**Lipid species in CHO-K1 cells grown in standard medium with glutamine**

These are Chinese hamster ovary CHO-K1 cells from a culture collection, grown in suspension in standard medium with 8 mM glutamine and harvested in mid-exponential phase. The lipids were extracted from a fixed number of cells and quantified by direct-infusion shotgun lipidomics. The study aimed to define what CHO cells are made of, so that metabolic models can use a measured biomass composition.

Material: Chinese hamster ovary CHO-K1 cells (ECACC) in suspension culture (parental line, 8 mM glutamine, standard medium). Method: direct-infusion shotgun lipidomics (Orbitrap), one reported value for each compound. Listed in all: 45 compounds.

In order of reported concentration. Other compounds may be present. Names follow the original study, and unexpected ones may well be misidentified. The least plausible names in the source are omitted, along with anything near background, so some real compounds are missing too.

PC 18:1_18:1
PC 16:0_18:1
PE 18:1_18:1
SM 18:1;O2/16:0
SM 18:1;O2/22:0
SM 18:1;O2/20:0
PC 16:0_16:1
PC 18:0_18:1
PE 16:0_18:1
SM 18:1;O2/24:0
PS 18:0_18:1
PC 16:1_18:1
PG 18:1_18:1
PI 34:1
SM 18:1;O2/24:1
PC O-34:1
PS 18:1_18:1
PE 16:1_18:1
PA 18:0_18:1
PC 16:0_16:0
TG 16:0_18:0_18:1
PC 14:0_16:0
PC O-36:2
PS 16:0_18:1
TG 16:0_16:0_18:1
TG 16:0_18:0_18:2
PA 18:1_18:1
SM 18:1;O2/14:0
SM 18:1;O2/16:1
TG 16:0_18:1_18:1
DG 18:1_18:1
PI 34:2
SM 18:1;O2/18:0
PG 16:0_18:1
DG 16:0_18:1
PI 38:2
PI 34:0
PE 16:0_16:1
DG 18:0_18:1
LPE 18:1
PA 16:0_18:1
PA 16:0_16:0
PE 16:0_16:0
LPE 16:0
PA 16:0_18:0

The most abundant species are oleate-rich phosphatidylcholines and dioleoyl phosphatidylethanolamine, with palmitoyl sphingomyelin (SM 18:1;O2/16:0) close behind. Several triacylglycerols and diacylglycerols appear at low levels alongside the membrane phospholipids. Cholesterol and cardiolipin were outside the range of this method and are not listed.